Title: beta-Cyclocitral

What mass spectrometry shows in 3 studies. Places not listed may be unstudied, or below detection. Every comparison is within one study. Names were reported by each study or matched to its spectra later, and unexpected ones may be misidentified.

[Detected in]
bud (Lycium barbarum): 1 study
leaf (Medicago truncatula): 1 study
berry (Vitis vinifera): 1 study